## TG 17:0_18:1_18:1

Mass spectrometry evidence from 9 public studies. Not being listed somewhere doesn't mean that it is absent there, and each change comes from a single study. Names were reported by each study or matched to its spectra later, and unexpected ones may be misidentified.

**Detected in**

• blood plasma (Homo sapiens); 2 studies
• gingiva (Homo sapiens); 1 study
• blood serum (Homo sapiens); 1 study
• skin wound (Mus musculus); 1 study
• heart (Mus musculus); 1 study
• backfat (Sus scrofa); 1 study
• abdominal subcutaneous adipose tissue (Sus scrofa); 1 study
• perivascular adipose tissue (Sus scrofa); 1 study
• bone marrow adipose tissue (Sus scrofa); 1 study
• mesenteric adipose tissue (Sus scrofa); 1 study
• epicardial adipose tissue (Sus scrofa); 1 study
• omental adipose tissue (Sus scrofa); 1 study
• subcutaneous adipose tissue (Sus scrofa); 1 study
• intermuscular adipose tissue (Sus scrofa); 1 study
• mammary adipose tissue (Sus scrofa); 1 study
• pericardial adipose tissue (Sus scrofa); 1 study
• perirenal adipose tissue (Sus scrofa); 1 study
• retroperitoneal adipose tissue (Sus scrofa); 1 study
• spleen-associated adipose tissue (Sus scrofa); 1 study

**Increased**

• high-MUFA diet vs low-fat diet, both at room temperature, in interscapular brown adipose tissue of mice: 2.7× (n=5)
• high-MUFA diet vs low-fat diet, both under cold exposure with calorie restriction, in interscapular brown adipose tissue of mice: 4.2× (n=5)

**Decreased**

• 30% DDGS diet vs control diet, in backfat of finishing pigs: 1.8× (n=6)